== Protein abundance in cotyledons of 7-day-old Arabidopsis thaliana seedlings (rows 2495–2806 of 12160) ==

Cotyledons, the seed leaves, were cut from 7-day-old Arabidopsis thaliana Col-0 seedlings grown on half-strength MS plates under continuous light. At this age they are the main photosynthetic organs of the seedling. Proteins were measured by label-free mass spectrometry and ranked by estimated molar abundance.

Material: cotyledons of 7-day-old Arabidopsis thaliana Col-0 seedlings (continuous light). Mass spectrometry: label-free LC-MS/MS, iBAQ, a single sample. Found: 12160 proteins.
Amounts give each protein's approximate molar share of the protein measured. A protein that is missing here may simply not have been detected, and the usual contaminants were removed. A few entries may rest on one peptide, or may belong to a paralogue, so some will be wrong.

BCAT4 (Methionine aminotransferase BCAT4): 36 ppm; CSP4 (Cold shock domain-containing protein 4): 36 ppm; At3g60810 ((thale cress) hypothetical protein): 36 ppm; RH50 (DEAD-box ATP-dependent RNA helicase 50): 36 ppm; CSP3 (Cold shock domain-containing protein 3): 36 ppm; CXXS1 (Thioredoxin-like protein CXXS1): 36 ppm; BIG5 (Brefeldin A-inhibited guanine nucleotide-exchange protein 5): 36 ppm; B''GAMMA (Probable serine/threonine protein phosphatase 2A regulatory subunit B''gamma): 36 ppm; SCPL29 (Serine carboxypeptidase-like 29): 36 ppm; CYP71B2 (Cytochrome P450 71B2): 36 ppm; PTAC14 (Protein PLASTID TRANSCRIPTIONALLY ACTIVE 14): 36 ppm; At5g38060 (Carboxypeptidase): 36 ppm; TMN7 (Transmembrane 9 superfamily member 7): 36 ppm; GGT1 (Glutathione hydrolase 1): 36 ppm; Y14 (RNA-binding protein Y14): 36 ppm; At4g33360 (Uncharacterized protein At4g33360): 36 ppm; YKT61 (VAMP-like protein YKT61): 36 ppm; NUDT23 (Nudix hydrolase 23, chloroplastic): 36 ppm; RAE1 (Protein RAE1): 36 ppm; At3g05625 (At3g05625): 36 ppm; CCS (Copper chaperone for superoxide dismutase, chloroplastic/cytosolic): 36 ppm; FLN1 (Fructokinase-like 1, chloroplastic): 36 ppm; At3g03920 (Putative H/ACA ribonucleoprotein complex subunit 1-like protein 1): 36 ppm.
IVD (Isovaleryl-CoA dehydrogenase, mitochondrial): 36 ppm; SH3P2 (SH3 domain-containing protein 2): 36 ppm; At1g66100 (Probable thionin-2.4): 36 ppm; At1g64500 (F1N19.7): 36 ppm; At4g35360 (Pantothenate kinase): 35 ppm; CYS4 (Cysteine proteinase inhibitor 4): 35 ppm; At3g08943 (ARM repeat superfamily protein): 35 ppm; EXLA1 (Expansin-like A1): 35 ppm; SIRB (Sirohydrochlorin ferrochelatase, chloroplastic): 35 ppm; AGO1 (Protein argonaute 1): 35 ppm; At1g11360 (UspA domain-containing protein): 35 ppm; MTERF4 (Transcription termination factor MTERF4, chloroplastic): 35 ppm; OPR3 (12-oxophytodienoate reductase 3): 35 ppm; At4g25900 (glucose-6-phosphate 1-epimerase): 35 ppm; RABG3E (Ras-related protein RABG3e): 35 ppm; CTF2A: 35 ppm; CYP71B5 (Cytochrome P450 71B5): 35 ppm; AK1 (Aspartokinase 1, chloroplastic): 35 ppm; PFD2 (Prefoldin subunit 2): 35 ppm; AXS1 (UDP-D-apiose/UDP-D-xylose synthase 1): 35 ppm; At2g23390 (Uncharacterized protein): 35 ppm; SQD2 (Sulfoquinovosyl transferase SQD2): 35 ppm; At1g30630 (Coatomer subunit epsilon-1): 35 ppm.
emb1303: 35 ppm; AKR4C10 (Aldo-keto reductase family 4 member C10): 35 ppm; At3g19990 (Uncharacterized protein At3g19990): 35 ppm; At2g33255 (Haloacid dehalogenase-like hydrolase domain-containing protein At2g33255): 35 ppm; AT2G34510: 35 ppm; CXE4 (Probable carboxylesterase 4, mitochondrial): 35 ppm; RIBA2 (Monofunctional riboflavin biosynthesis protein RIBA 2, chloroplastic): 35 ppm; At1g64650 (Molybdate-anion transporter): 35 ppm; At5g62840 (Phosphoglycerate mutase family protein): 35 ppm; FTSH4 (ATP-dependent zinc metalloprotease FTSH 4, mitochondrial): 35 ppm; ERD7 (Protein EARLY-RESPONSIVE TO DEHYDRATION 7, chloroplastic): 35 ppm; APK1 (Adenylyl-sulfate kinase 1, chloroplastic): 35 ppm; AP4M (AP-4 complex subunit mu): 35 ppm; At2g03510 (Expressed protein): 35 ppm; At1g73180 (Eukaryotic translation initiation factor 2A): 35 ppm; VHA-c''1 (V-type proton ATPase subunit c''1): 35 ppm; BFRUCT3 (Acid beta-fructofuranosidase 3, vacuolar): 35 ppm; FTSHI4 (Probable inactive ATP-dependent zinc metalloprotease FTSHI 4, chloroplastic): 35 ppm; At5g58800 (Probable NAD(P)H dehydrogenase (quinone) FQR1-like 3): 35 ppm; UXS2 (UDP-glucuronic acid decarboxylase 2): 35 ppm; LACS1 (Long chain acyl-CoA synthetase 1): 34 ppm; ECA1 (Calcium-transporting ATPase 1, endoplasmic reticulum-type): 34 ppm; STL2P (SEC12-like protein 2): 34 ppm.
At2g03420 (Uncharacterized protein At2g03420): 34 ppm; At4g00750 (Probable methyltransferase PMT15): 34 ppm; At2g31490 (At2g31490): 34 ppm; SSL10 (Protein STRICTOSIDINE SYNTHASE-LIKE 10): 34 ppm; ORRM6 (Organelle RRM domain-containing protein 6, chloroplastic): 34 ppm; SR1IP1 (BTB/POZ domain-containing protein SR1IP1): 34 ppm; MKK2 (Mitogen-activated protein kinase kinase 2): 34 ppm; UGT89C1 (Flavonol 7-O-rhamnosyltransferase): 34 ppm; At1g67350 (At1g67350): 34 ppm; LRX5 (Leucine-rich repeat extensin-like protein 5): 34 ppm; HPD (4-hydroxyphenylpyruvate dioxygenase): 34 ppm; At2g43180 (Phosphoenolpyruvate carboxylase family protein): 34 ppm; ENODL9 (Early nodulin-like protein 9): 34 ppm; RH6 (DEAD-box ATP-dependent RNA helicase 6): 34 ppm; GSTU18 (Glutathione S-transferase U18): 34 ppm; TIM23-2 (Mitochondrial import inner membrane translocase subunit TIM23-2): 34 ppm; PAHX (Phytanoyl-CoA dioxygenase): 34 ppm; SIP1-1 (Aquaporin SIP1-1): 34 ppm; At2g33220 (NADH dehydrogenase [ubiquinone] 1 alpha subcomplex subunit 13-B): 34 ppm; SEC24B (Protein transport protein SEC24 B): 34 ppm; BAG4 (BAG family molecular chaperone regulator 4): 34 ppm; KOR (Endoglucanase 25): 34 ppm; At3g04650 (AT3g04650/F7O18_13): 34 ppm.
RAPTOR1 (Regulatory-associated protein of TOR 1): 34 ppm; FTSHI2 (Probable inactive ATP-dependent zinc metalloprotease FTSHI 2, chloroplastic): 34 ppm; At3g44150 (Expp1 protein): 34 ppm; NSI (GCN5-related N-acetyltransferase 2, chloroplastic): 34 ppm; LEA14 (Probable desiccation-related protein LEA14): 33 ppm; DLD (D-lactate dehydrogenase [cytochrome], mitochondrial): 33 ppm; At5g66550 (Maf-like protein): 33 ppm; At4g28706 (PfkB-like carbohydrate kinase family protein): 33 ppm; At2g39960 (Signal peptidase complex subunit 2): 33 ppm; ALT3 (Acyl-acyl carrier protein thioesterase ATL3, chloroplastic): 33 ppm; GSTF6 (Glutathione S-transferase F6): 33 ppm; At1g21850 (Sks8): 33 ppm; UGT71C4 (Flavonol 3-O-glucosyltransferase UGT71C4): 33 ppm; SYP132 (Syntaxin-132): 33 ppm; MIND1 (Septum site-determining protein minD homolog, chloroplastic): 33 ppm; MTX1 (Mitochondrial outer membrane import complex protein METAXIN): 33 ppm; GRP3S (Glycine-rich protein 3 short isoform): 33 ppm; ABCG11 (ABC transporter G family member 11): 33 ppm; BGAL6 (Beta-galactosidase 6): 33 ppm; AT5G65760: 33 ppm; AT3G23570: 33 ppm; At1g55090 (Glutamine-dependent NAD(+) synthetase): 33 ppm; At4g28780 (GDSL esterase/lipase At4g28780): 33 ppm.
ALY3 (THO complex subunit 4C): 33 ppm; LPAT1 (1-acyl-sn-glycerol-3-phosphate acyltransferase LPAT1, chloroplastic): 33 ppm; At5g64250 (Uncharacterized protein): 33 ppm; PSAT2 (Phosphoserine aminotransferase 2, chloroplastic): 33 ppm; JAL20 (Jacalin-related lectin 20): 33 ppm; At2g37690 (phosphoribosylaminoimidazole carboxylase): 33 ppm; OMR1 (Threonine dehydratase biosynthetic, chloroplastic): 33 ppm; ACA11 (Putative calcium-transporting ATPase 11, plasma membrane-type): 33 ppm; At4g34920 (Phosphatidylinositol-specific phospholipase C X domain-containing protein): 33 ppm; ISA1 (Isoamylase 1, chloroplastic): 33 ppm; HIT4 (Protein HEAT INTOLERANT 4): 33 ppm; COB (Protein COBRA): 33 ppm; KLCR1 (Protein KINESIN LIGHT CHAIN-RELATED 1): 33 ppm; SAP130A: 33 ppm; FTIP4 (FT-interacting protein 4): 33 ppm; At5g48960 (HAD-superfamily hydrolase, subfamily IG, 5'-nucleotidase): 33 ppm; At2g19680 (Copia-like retroelement pol polyprotein): 33 ppm; EPSIN1 (Clathrin interactor EPSIN 1): 33 ppm; At1g24610 ((thale cress) hypothetical protein): 32 ppm; JAL16 (Jacalin-related lectin 16): 32 ppm; PTAC12 (Protein PLASTID TRANSCRIPTIONALLY ACTIVE 12, chloroplastic): 32 ppm; CPN60B4 (Chaperonin 60 subunit beta 4, chloroplastic): 32 ppm; PAE12 (Pectin acetylesterase 12): 32 ppm.
PDIL2-2 (Protein disulfide-isomerase like 2-2): 32 ppm; At2g24280 (Alpha/beta-Hydrolases superfamily protein): 32 ppm; At1g77122 (At1g77122): 32 ppm; NIFU2 (NifU-like protein 2, chloroplastic): 32 ppm; SEC221 (25.3 kDa vesicle transport protein SEC22-1): 32 ppm; UBP14 (Ubiquitin carboxyl-terminal hydrolase 14): 32 ppm; RANBP1C (Ran-binding protein 1 homolog c): 32 ppm; PPA5 (Soluble inorganic pyrophosphatase 5): 32 ppm; AXR1 (NEDD8-activating enzyme E1 regulatory subunit AXR1): 32 ppm; At1g78150 ((thale cress) hypothetical protein): 32 ppm; At5g17165 (Late embryogenesis abundant protein At5g17165): 32 ppm; AT4G10750: 32 ppm; At1g60420 (Probable nucleoredoxin 1): 32 ppm; At5g10460 (At5g10460): 32 ppm; MDH2 (Malate dehydrogenase 2, cytoplasmic): 32 ppm; CTPA1 (Carboxyl-terminal-processing peptidase 1, chloroplastic): 32 ppm; FPS1 (Farnesyl pyrophosphate synthase 1, mitochondrial): 32 ppm; At3g26720 (Alpha-mannosidase At3g26720): 32 ppm; At5g39590 ((thale cress) hypothetical protein): 32 ppm; G6PD5 (Glucose-6-phosphate 1-dehydrogenase 5, cytoplasmic): 32 ppm; NIP1-1 (Aquaporin NIP1-1): 32 ppm; CYP19-2 (Peptidyl-prolyl cis-trans isomerase CYP19-2): 32 ppm; HSP70-2 (Heat shock 70 kDa protein 2): 32 ppm.
CYC1-2 (Cytochrome c1 2, heme protein, mitochondrial): 32 ppm; PDE338 (Protein PIGMENT DEFECTIVE 338, chloroplastic): 32 ppm; AT5G57860: 32 ppm; SEC61G2: 32 ppm; FLS1 (Flavonol synthase/flavanone 3-hydroxylase): 32 ppm; At2g18770 (Signal recognition particle receptor subunit beta): 32 ppm; At2g35820 (Uncharacterized protein At2g35820): 32 ppm; PAL1 (Phenylalanine ammonia-lyase 1): 32 ppm; VIP3 (WD repeat-containing protein VIP3): 32 ppm; SDC (Serine decarboxylase): 32 ppm; VTE6 (Protein VTE6, chloroplastic): 32 ppm; At1g56700 (Peptidase C15, pyroglutamyl peptidase I-like protein): 32 ppm; FD3 (Ferredoxin-3, chloroplastic): 32 ppm; UGT71B1 (UDP-glycosyltransferase 71B1): 32 ppm; PTAC2 (Pentatricopeptide repeat-containing protein At1g74850, chloroplastic): 32 ppm; At3g10130 (Heme-binding-like protein At3g10130, chloroplastic): 32 ppm; At1g70570 (Anthranilate phosphoribosyltransferase): 32 ppm; ZFN1 (Zinc finger CCCH domain-containing protein 33): 32 ppm; AT4G30720: 32 ppm; AAPT2 (Choline/ethanolaminephosphotransferase 2): 32 ppm; At5g21080 (Uncharacterized protein): 32 ppm; ALDH3H1 (Aldehyde dehydrogenase family 3 member H1): 32 ppm; CHC1 (Clathrin heavy chain 1): 32 ppm.
RPN5A (26S proteasome non-ATPase regulatory subunit 12 homolog A): 32 ppm; At4g10000 (Thioredoxin family protein): 32 ppm; SYT5 (Synaptotagmin-5): 32 ppm; CXE13 (Probable carboxylesterase 13): 32 ppm; ATJ2 (Chaperone protein dnaJ 2): 32 ppm; NUDT14 (Nudix hydrolase 14, chloroplastic): 31 ppm; RGGA (RGG repeats nuclear RNA binding protein A): 31 ppm; OHP1 (Light-harvesting complex-like protein OHP1, chloroplastic): 31 ppm; HIPP09 (Heavy metal-associated isoprenylated plant protein 9): 31 ppm; SRK2G (Serine/threonine-protein kinase SRK2G): 31 ppm; At5g03370 (acylphosphatase): 31 ppm; BSL2 (Serine/threonine-protein phosphatase BSL2): 31 ppm; SDP6 (Glycerol-3-phosphate dehydrogenase SDP6, mitochondrial): 31 ppm; At4g03150 (Uncharacterized protein): 31 ppm; At5g02050 (At5g02050): 31 ppm; BOLA1 (Protein BOLA1, chloroplastic): 31 ppm; At4g23730 (glucose-6-phosphate 1-epimerase): 31 ppm; At3g15810 (Protein LURP-one-related 12): 31 ppm; At1g24050 (At1g24050/T23E23_11): 31 ppm; GATC (Glutamyl-tRNA(Gln) amidotransferase subunit C, chloroplastic/mitochondrial): 31 ppm; At3g59020 (Importin beta-like SAD2 homolog): 31 ppm; MPK6 (Mitogen-activated protein kinase 6): 31 ppm; At1g51560 (CREG-like beta-barrel domain-containing protein): 31 ppm.
DUT (Deoxyuridine 5'-triphosphate nucleotidohydrolase): 31 ppm; NADP-ME4 (NADP-dependent malic enzyme 4, chloroplastic): 31 ppm; ERDJ2A (DnaJ protein ERDJ2A): 31 ppm; At4g13500 (At4g13500): 31 ppm; CYP22 (Peptidyl-prolyl cis-trans isomerase CYP22): 31 ppm; At5g38980 (At5g38980): 31 ppm; At1g19450 (Sugar transporter ERD6-like 4): 31 ppm; RH8 (DEAD-box ATP-dependent RNA helicase 8): 31 ppm; EXPA4 (Expansin-A4): 31 ppm; VCS (Enhancer of mRNA-decapping protein 4): 31 ppm; At4g31440 (Transcriptional regulator of RNA polII, SAGA, subunit): 31 ppm; At1g23180 (ARM repeat superfamily protein): 31 ppm; At1g72880 (AT1G72880 protein): 31 ppm; XBCP3: 31 ppm; UBC27 (Ubiquitin-conjugating enzyme E2 27): 31 ppm; At1g70650 (Uncharacterized protein): 31 ppm; At2g25280 (Protein MEMO1): 31 ppm; KAI2 (Probable esterase KAI2): 31 ppm; PDIL1-6 (Protein disulfide isomerase-like 1-6): 31 ppm; At1g23440 ((thale cress) hypothetical protein): 31 ppm; MSI1 (Histone-binding protein MSI1): 31 ppm; LKHA4 (Leucine aminopeptidase): 31 ppm; PFK3 (ATP-dependent 6-phosphofructokinase 3): 31 ppm.
At1g55450 (S-adenosyl-L-methionine-dependent methyltransferases superfamily protein): 31 ppm; EIF4E1 (Eukaryotic translation initiation factor 4E-1): 31 ppm; At1g65985 (Uncharacterized protein At1g65985): 31 ppm; SRP19 (Signal recognition particle 19 kDa protein): 31 ppm; PRS1 (Ribose-phosphate pyrophosphokinase 1, chloroplastic): 31 ppm; HSP70-15 (Heat shock 70 kDa protein 15): 31 ppm; FTSH12 (ATP-dependent zinc metalloprotease FTSH 12, chloroplastic): 30 ppm; ILA (Protein ILITYHIA): 30 ppm; At3g15090 (AT3g15090/K15M2_24): 30 ppm; RBP47C (Polyadenylate-binding protein RBP47C): 30 ppm; At4g19880 (Uncharacterized protein At4g19880): 30 ppm; At5g01010 (Uncharacterized protein At5g01010): 30 ppm; IPP1 (Isopentenyl-diphosphate Delta-isomerase I, chloroplastic): 30 ppm; DCL (Protein DCL homolog, chloroplastic): 30 ppm; RFS5 (Probable galactinol--sucrose galactosyltransferase 5): 30 ppm; At1g05350 (Ubiquitin-like modifier-activating enzyme 5): 30 ppm; At5g04710 (aspartyl aminopeptidase): 30 ppm; AT5G02710: 30 ppm; At4g15630 (CASP-like protein 1E1): 30 ppm; At4g34500 (Probable receptor-like serine/threonine-protein kinase At4g34500): 30 ppm; At3g11800 ((thale cress) hypothetical protein): 30 ppm; TOL1 (TOM1-like protein 1): 30 ppm; RNU1 (U1 small nuclear ribonucleoprotein 70 kDa): 30 ppm.
PFK5 (ATP-dependent 6-phosphofructokinase 5, chloroplastic): 30 ppm; PHOS32 (Universal stress protein PHOS32): 30 ppm; At2g34310 (Uncharacterized protein): 30 ppm; At1g61900 (Uncharacterized GPI-anchored protein At1g61900): 30 ppm; At4g27390 (Uncharacterized protein AT4g27390): 30 ppm; PP2AA3 (Serine/threonine-protein phosphatase 2A 65 kDa regulatory subunit A gamma isoform): 30 ppm; At2g40600 (Appr-1-p processing enzyme family protein): 30 ppm; CIPK23 (CBL-interacting serine/threonine-protein kinase 23): 30 ppm; rpoC2 (DNA-directed RNA polymerase subunit beta''): 30 ppm; CYP51G1 (Sterol 14-demethylase): 30 ppm; RPN13 (26S proteasome regulatory subunit RPN13): 30 ppm; At3g56060 (Glucose-methanol-choline oxidoreductase N-terminal domain-containing protein): 30 ppm; At1g63290 (Ribulose-phosphate 3-epimerase): 30 ppm; RBG3 (Glycine-rich RNA-binding protein 3, mitochondrial): 30 ppm; MORF8 (Multiple organellar RNA editing factor 8, chloroplastic/mitochondrial): 30 ppm; At5g16730 (WEB family protein At5g16730, chloroplastic): 30 ppm; At2g30930 (Expressed protein): 30 ppm; PDIL5-4 (Protein disulfide-isomerase 5-4): 30 ppm; At1g12200 (Flavin-containing monooxygenase FMO GS-OX-like 2): 30 ppm; At3g44620 (acid phosphatase): 30 ppm; At2g44760 (Dihydroorotate dehydrogenase (DUF3598)): 30 ppm; RIN1 (RuvB-like protein 1): 30 ppm; PDK ([Pyruvate dehydrogenase (acetyl-transferring)] kinase, mitochondrial): 29 ppm.
BXL6 (Probable beta-D-xylosidase 6): 29 ppm; At3g19010 (Fe2OG dioxygenase domain-containing protein): 29 ppm; At1g60070 (AP-1 complex subunit gamma-2): 29 ppm; PSP (Phosphoserine phosphatase, chloroplastic): 29 ppm; XTH31 (Xyloglucan endotransglucosylase/hydrolase protein 31): 29 ppm; At5g58770 (Dehydrodolichyl diphosphate synthase 2): 29 ppm; RH39 (DEAD-box ATP-dependent RNA helicase 39): 29 ppm; ATR1 (NADPH--cytochrome P450 reductase 1): 29 ppm; At3g47910 (USP domain-containing protein): 29 ppm; At5g24710 (Uncharacterized protein At5g24710): 29 ppm; At3g61080 (Protein-ribulosamine 3-kinase, chloroplastic): 29 ppm; NIA1 (Nitrate reductase [NADH] 1): 29 ppm; BGAL8 (Beta-galactosidase 8): 29 ppm; IPK2a (Inositol polyphosphate multikinase alpha): 29 ppm; PEX11B (Peroxisomal membrane protein 11B): 29 ppm; At1g08370 (mRNA-decapping enzyme-like protein): 29 ppm; HMT-2 (Homocysteine S-methyltransferase 2): 29 ppm; PCMP-E3 (Putative pentatricopeptide repeat-containing protein At1g03510): 29 ppm; P4H5 (Prolyl 4-hydroxylase 5): 29 ppm; AGP31 (Non-classical arabinogalactan protein 31): 29 ppm; AAP19-1 (AP-1 complex subunit sigma-1): 29 ppm; GAE6 (UDP-glucuronate 4-epimerase 6): 29 ppm; CBSCBS2 (SNF1-related protein kinase regulatory subunit gamma-1-like): 29 ppm.
At3g50520 (Phosphoglycerate mutase-like protein 4): 29 ppm; RABA1B (Ras-related protein RABA1b): 29 ppm; At1g44835 (YbaK/aminoacyl-tRNA synthetase-associated domain-containing protein): 29 ppm; ELF5A-3 (Eukaryotic translation initiation factor 5A-3): 29 ppm; PDAT1 (Phospholipid:diacylglycerol acyltransferase 1): 29 ppm; At4g13350 (Uncharacterized protein AT4g13350): 29 ppm; PRA1B4 (PRA1 family protein B4): 29 ppm; At3g45050 (At3g45050): 29 ppm; At5g11580 (Regulator of chromosome condensation (RCC1) family protein): 29 ppm; SS2 (Starch synthase 2, chloroplastic/amyloplastic): 29 ppm; EIF(ISO)4G2 (Eukaryotic translation initiation factor isoform 4G-2): 29 ppm; AT4G29260: 29 ppm; AT1G25570: 29 ppm.